Title: Genistein

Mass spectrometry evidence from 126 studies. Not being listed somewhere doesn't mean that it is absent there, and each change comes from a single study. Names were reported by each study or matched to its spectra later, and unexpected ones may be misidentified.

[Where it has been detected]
- feces (Mus musculus) — 21 studies
- feces (Homo sapiens) — 12 studies
- blood serum (Mus musculus) — 12 studies
- cecal contents (Mus musculus) — 11 studies
- colon contents (Mus musculus) — 9 studies
- rumen fluid (Bos taurus) — 5 studies
- blood serum (Rattus norvegicus) — 5 studies
- cecal contents (Gallus gallus) — 4 studies
- blood plasma (Mus musculus) — 4 studies
- intestinal contents (Mus musculus) — 4 studies
- feces (Bos taurus) — 3 studies
- colon (Mus musculus) — 3 studies
- liver (Mus musculus) — 3 studies
- cecal contents (Rattus norvegicus) — 3 studies
- blood plasma (Bos taurus) — 2 studies
- feces (Rattus norvegicus) — 2 studies
- blood serum (Sus scrofa) — 2 studies
- jejunal contents (Anas platyrhynchos) — 1 study
- rectal contents (Bos taurus) — 1 study
- rectal contents (Capra hircus) — 1 study
- xylem (Dalbergia odorifera) — 1 study
- feces (Felis catus) — 1 study
- ileal contents (Gallus gallus) — 1 study
- jejunal contents (Gallus gallus) — 1 study
- root (Glycine max) — 1 study
- tempeh (Glycine max with Rhizopus sp.) — 1 study
- colostrum (Homo sapiens) — 1 study
- patient-derived xenograft tumor (Homo sapiens with Mus musculus) — 1 study
- urine (Homo sapiens) — 1 study
- duodenal contents (Mus musculus) — 1 study
- jejunal contents (Mus musculus) — 1 study
- ileal contents (Mus musculus) — 1 study
- feces (Mus musculus with Chlamydia muridarum) — 1 study
- feces (Mus musculus with Limosilactobacillus fermentum) — 1 study
- colonic contents (Mus musculus) — 1 study
- gut contents (Mus musculus) — 1 study
- intestinal contents (Mus musculus with Escherichia coli) — 1 study
- placenta (Mus musculus) — 1 study
- rumen contents (Ovis aries) — 1 study
- blood plasma (Rattus norvegicus) — 1 study
- intestinal contents (Rattus norvegicus) — 1 study
- jejunum (Sus scrofa) — 1 study
- jejunal contents (Sus scrofa) — 1 study
- stinky tofu brine (microbial community with Glycine max) — 1 study
- rhizosphere soil (microbial community with Arachis hypogaea) — 1 study

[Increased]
- serum of C57BL/6 mice; cholecystectomy vs sham operation, 6 weeks after surgery: 12x (n=6)
- blood serum of adult male C57BL/6J mice; high-fat diet vs standard diet, wild type: quantified only in WT high-fat diet (n=4)
- blood serum of adult male C57BL/6J mice; high-fat diet vs standard diet, NQO1 transgenic: quantified only in NQO1-Tg high-fat diet (n=5)
- colon tissue of male C57BL/6J mice; 14 Gy abdominal irradiation (3.5 days) vs sham irradiation: 18x (n=6)
- colonic contents of mice; antibiotic cocktail vs none, both with DHA: 6.1x (n=6)
- colonic contents of mice; antibiotic cocktail vs none, both with EPA: 5.7x (n=6)
- colonic contents of mice; ampicillin vs none, both with DHA: 6.3x (n=6)
- colonic contents of mice; ampicillin vs none, both with EPA: 8.1x (n=6); this study has 2 more such comparisons
- colonic contents of male C57BL/6 mice; DSS-induced colitis vs healthy: 26x (n=8)
- feces of mice; cefoperazone in drinking water vs clean water: 26x (n=5)
- feces of doxorubicin-treated rats; high vs low susceptibility to doxorubicin-induced heart failure, both doxorubicin-treated: 1.9x (n=7)
- feces of female C57BL/6J mice; oral live C. muridarum vs SPG control, day 7: 8.9x (n=6)
- feces of female C57BL/6J mice; live vs heat-inactivated oral C. muridarum, day 7: 20x (n=6)
- jejunal contents of 21-day-old Bamei suckling piglets; early supplementary milk replacer vs sow's milk only: 3.2x (n=17)
- rhizosphere soil of field-grown peanut (Arachis hypogaea) plants at flowering in a long-term cropping experiment; peanut-oilseed rape rotation vs peanut monoculture: 7.9x (n=7)
- roots of Stylosanthes guianensis grown in acidic soil; Bradyrhizobium LZ3-2 inoculation vs uninoculated, 60 days in acidic soil: 3x (n=3)

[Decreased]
- blood serum of female Sprague-Dawley rats; total flavonoids of Rhizoma Drynariae (67.5 mg/kg/d) vs untreated, both ovariectomized: 5.6x (n=8)
- serum of male C57BL/6 mice; intratracheal LPS (8 h) vs saline: 17x (n=5)
- blood serum of 7-week-old female C57BL/6 mice; Envigo (hyperparasitemia-susceptible) vs Jackson (resistant) vendor mice: 2.7x (n=6)
- cecal contents of male C57BL/6J mice; high-fat diet vs normal chow, both under normal light/dark cycle: 2.6x (n=6)
- cecal content of 7-week-old female C57BL/6 mice; Charles River (hyperparasitemia-susceptible) vs Jackson (resistant) vendor mice: 3.5x (n=6)
- cecal content of 7-week-old female C57BL/6 mice; Envigo (hyperparasitemia-susceptible) vs Jackson (resistant) vendor mice: 5.2x (n=6)
- feces of people taking metformin; high vs low responders to metformin: 5.5x (n=23)
- Changsha stinky tofu fermentation brine; 15 days vs 0 days of fermentation: 11x (n=6)
- Changsha stinky tofu fermentation brine; 30 days vs 0 days of fermentation: 2.8x (n=6)
- Changsha stinky tofu fermentation brine; 45 days vs 0 days of fermentation: 1.6x (n=6)
- Changsha stinky tofu fermentation brine; 60 days vs 0 days of fermentation: 1.6x (n=6)